**Fission yeast anionic metabolites after 30 minutes of nitrogen starvation compared with unstarved cells**

Wild-type Schizosaccharomyces pombe growing in EMM2 minimal medium was shifted by filtration into medium without ammonium chloride, its only nitrogen source. Cells taken 30 minutes after the shift were compared with cells sampled just before it. This is well before the cell divisions and cell-cycle arrest that nitrogen starvation eventually causes.

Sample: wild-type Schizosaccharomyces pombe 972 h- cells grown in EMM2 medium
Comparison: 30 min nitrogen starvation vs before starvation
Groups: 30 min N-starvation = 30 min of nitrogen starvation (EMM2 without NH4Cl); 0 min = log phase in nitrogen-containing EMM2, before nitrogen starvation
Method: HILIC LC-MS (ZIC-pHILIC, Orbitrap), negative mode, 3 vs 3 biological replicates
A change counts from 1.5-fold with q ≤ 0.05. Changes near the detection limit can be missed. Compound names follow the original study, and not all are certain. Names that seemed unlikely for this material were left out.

Of 30 compounds compared, 13 were higher and 5 lower in “30 min N-starvation” than in “0 min”.

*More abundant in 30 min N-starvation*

| metabolite | fold change | replicates agreeing |
| --- | --- | --- |
| Trehalose | 41-fold | 3/3 |
| 2-Oxoglutaric acid | 35-fold | 3/3 |
| Succinic acid | 11-fold | 3/3 |
| Arabitol | 4-fold | 3/3 |
| CDP | 3.4-fold | 3/3 |
| CTP | 3.2-fold | 3/3 |
| UDP-N-acetylglucosamine | 3.1-fold | 3/3 |
| UMP | 2.8-fold | 3/3 |
| Ornithine | 2.6-fold | 3/3 |
| UTP | 2.1-fold | 3/3 |
| GDP-glucose | 1.8-fold | 3/3 |
| Lysine | 1.6-fold | 3/3 |
| Phosphoglyceric acid | 1.5-fold | 3/3 |

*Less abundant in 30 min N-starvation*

| molecule | fold change | replicates agreeing |
| --- | --- | --- |
| PRPP | 30-fold | 3/3 |
| CDP-ethanolamine | 2.1-fold | 3/3 |
| GMP | 1.8-fold | 3/3 |
| Xanthosine | 1.7-fold | 3/3 |

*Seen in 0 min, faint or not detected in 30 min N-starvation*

| molecule | replicates detected |
| --- | --- |
| 5'-Phosphoribosyl-N-formylglycinamide | 3/3 |

Trehalose and 2-oxoglutarate are each more than 30-fold higher, and succinate is about 11-fold higher. PRPP, the ribose donor for nucleotide synthesis, drops about 30-fold, and the formylglycinamide ribonucleotide is not detected in the starved cells. Pyrimidine nucleotides (CTP, CDP, UMP, UTP) rise moderately.